## Metabolites in empty-vector control human nasopharyngeal carcinoma HONE-1 cells, negative-ion LC-MS

HONE-1 is a human nasopharyngeal carcinoma cell line. These cells carry an empty expression vector and serve as the control for cells overexpressing IDH1, the cytosolic isocitrate dehydrogenase that converts isocitrate to α-ketoglutarate while producing NADPH. They were exposed to saline vehicle for 36 hours before methanol extraction and untargeted negative-mode LC-MS.

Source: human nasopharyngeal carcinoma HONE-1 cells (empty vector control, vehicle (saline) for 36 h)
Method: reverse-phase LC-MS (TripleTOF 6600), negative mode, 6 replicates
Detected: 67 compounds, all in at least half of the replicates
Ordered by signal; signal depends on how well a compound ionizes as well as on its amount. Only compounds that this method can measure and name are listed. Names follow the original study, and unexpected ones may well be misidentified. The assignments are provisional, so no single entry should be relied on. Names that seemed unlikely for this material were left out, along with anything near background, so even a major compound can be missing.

Stearic acid
Glutathione
LPC 18:1
LPE 18:1
LPE 18:0
UDP-N-acetylgalactosamine
LPE 16:0
FA 16:1
SM 18:1;O2/16:0
Inosine
LPC O-16:0
UDP-glucose
Phenylalanine
ADP-ribose
LPC 14:0
UDP-N-acetylglucosamine
FA 20:4
Myristic acid
LPC 16:0
UMP
LPE 22:6
FA 22:6
FA 18:2
Isoleucine
LPE 20:4
Uridine
UDP-galactose
UDP-glucuronic acid
FAD
LPC 18:2
LPC 18:0
EPA
Hypoxanthine
IMP
Sedoheptulose 7-phosphate
Lauric acid
N-Acetylaspartic acid
Xanthine
Lactic acid
Glutamic acid
FA 22:5
Guanosine
2-Phosphoglyceric acid
Malic acid
UDP
S-Adenosylhomocysteine
FA 20:3
CMP
Pyroglutamic acid
Pantothenic acid
dTMP
GMP
Aspartic acid
Taurine
Adenosine
PE 18:0_18:2
Xanthosine
N-Acetylneuraminic acid
Fructose 1,6-bisphosphate
GDP-fucose
Cer 18:1;O2/16:0
Adenine
PE 16:0_18:1
FMN
PE 18:1_18:2
beta-Alanine
S-Lactoylglutathione

Glutathione, lysophospholipids and nucleotide sugars such as UDP-N-acetylgalactosamine and UDP-glucose rank near the top, as expected for cultured cells. Nucleosides and purine bases, including inosine, hypoxanthine and xanthine, are also prominent.